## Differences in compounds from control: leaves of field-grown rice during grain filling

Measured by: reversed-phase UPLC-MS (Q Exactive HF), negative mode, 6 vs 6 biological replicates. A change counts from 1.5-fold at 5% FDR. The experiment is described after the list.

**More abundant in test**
Name	Fold	Replicates agreeing	q
Isoorientin	2.1x	6/6	2e-12
Feruloylputrescine	1.9x	6/6	0.01
cis-Aconitic acid	1.8x	6/6	8e-07

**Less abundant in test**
Metabolite	Fold	Replicates agreeing	q
Jasmonoylisoleucine	13x	6/6	3e-14
LPI 18:3	3.4x	6/6	4e-09
LPG 16:1	3.3x	6/6	7e-06
12-Hydroxyjasmonic acid	2.7x	6/6	8e-07
16-Hydroxyhexadecanoic acid	2.3x	6/6	2e-09
9,10-DiHOME	2.2x	6/6	1e-10
Allantoin	1.9x	6/6	0.004
9,12,13-Trihydroxy-15-octadecenoic acid	1.9x	6/6	1e-10
Jasmonic acid	1.8x	6/6	0.001
12-OPDA	1.8x	6/6	8e-08
LPI 16:0	1.7x	6/6	5e-09
13-HOTrE	1.6x	6/6	2e-07

The comparison: elevated temperature vs ambient, 15 days after flowering. Rice in the field was warmed during grain filling, by about 2.3 °C by day and 4.3 °C by night, and compared with plants at ambient temperature. Leaves were harvested 15 days after flowering and profiled by untargeted reversed-phase LC-MS in negative ion mode. Warming during grain filling is reported to speed up leaf senescence and the export of nitrogen from leaves to grain.

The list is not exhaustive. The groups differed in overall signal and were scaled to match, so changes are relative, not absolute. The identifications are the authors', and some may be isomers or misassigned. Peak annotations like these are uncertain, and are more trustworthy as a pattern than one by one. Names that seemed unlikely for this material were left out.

Most of the compounds that are lower under warming are oxylipins: jasmonoylisoleucine drops 12.9-fold, and the jasmonate-pathway compounds jasmonic acid, 12-hydroxyjasmonic acid and 12-OPDA also fall, along with 9,10-DiHOME and a trihydroxy-octadecenoic acid. The flavone glycoside isoorientin and the phenolamide feruloylputrescine are higher in warmed leaves.